## Metabolites of mouse cauda epididymal spermatozoa

Spermatozoa were collected from the cauda epididymis of 8-week-old male mice by letting them swim out into a culture medium containing fetal bovine serum. Polar metabolites and lipids were then profiled by untargeted HILIC LC-MS. Mature sperm rely on mitochondrial energy production, and carnitine shuttles long-chain fatty acids into mitochondria for beta-oxidation.

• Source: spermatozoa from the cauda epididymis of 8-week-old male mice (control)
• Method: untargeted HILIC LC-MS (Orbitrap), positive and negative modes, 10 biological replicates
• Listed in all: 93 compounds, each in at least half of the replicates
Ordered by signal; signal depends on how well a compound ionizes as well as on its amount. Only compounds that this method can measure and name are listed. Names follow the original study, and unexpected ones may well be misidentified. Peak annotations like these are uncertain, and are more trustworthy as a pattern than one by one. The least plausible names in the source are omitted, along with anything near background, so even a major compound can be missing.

Rank	Name
1	Carnitine
2	Glycerophosphocholine
3	CAR 2:0
4	Choline
5	LPC 18:0
6	Hypoxanthine
7	PC O-16:0/22:6
8	Adenosine
9	Palmitic acid
10	Stearic acid
11	Docosahexaenoic acid
12	Betaine
13	Oleic acid
14	Creatine
15	Arginine
16	PE 36:4
17	Arachidonic acid
18	LPE 18:0
19	Taurine
20	PC 16:0_18:1
21	Linoleic acid
22	Inosine
23	LPE 16:0
24	PE 38:4
25	SM 34:1;O2
26	Cytidine
27	LPC 18:1
28	PE 38:5
29	PC 18:0_18:1
30	PC 40:6
31	LPC O-16:0
32	PG 16:0_18:1
33	CAR 18:1
34	PE 40:6
35	CAR 16:0
36	Cer 34:2;O2
37	PE P-18:0/22:6
38	PC P-16:0_22:6
39	LPE 18:1
40	Glycerophosphoethanolamine
41	PC P-18:0/22:6
42	Citric acid
43	PC 16:0_20:4
44	NMN
45	PE P-16:0/20:4
46	Myristic acid
47	ADMA
48	Lauric acid
49	PE 36:1
50	Malic acid
51	Phosphate
52	Glutamic acid
53	Sphingosine
54	Glutarylcarnitine
55	PC 38:5
56	SM 32:1;O2
57	Glycine
58	Leucine
59	Desmosterol
60	Pro-Ala
61	PC 16:0_16:0
62	Cholesterol sulfate
63	PC O-16:0/18:1
64	Pyroglutamic acid
65	PI 40:6
66	SM 18:1;O2/18:1
67	PE 16:0_18:1
68	3-Phosphoglyceric acid
69	Pentadecanoic acid
70	Glutamine
71	Leu-Pro
72	PG 18:0_18:1
73	CAR 14:0
74	UDP
75	Capric acid
76	Arachidic acid
77	Palmitoylethanolamide
78	PC 14:0_16:0
79	Glutathione disulfide
80	Uridine
81	PS 38:5
82	N-Acetylaspartic acid
83	Kynurenic acid
84	PS 38:4
85	PI 38:6
86	PS 40:5
87	PE 32:1
88	AMP
89	PI 36:4
90	LPI 18:0
91	Protoporphyrin IX
92	LPC 20:4
93	PS 18:0_22:6

Free carnitine, glycerophosphocholine and acetylcarnitine (CAR 2:0) lead the list, and the epididymis concentrates all three. Lipids with docosahexaenoic acid chains and ether lipids are prominent, in keeping with sperm membranes rich in polyunsaturated fatty acids. Because the cells swam out into serum-containing medium, some small molecules may come from the medium.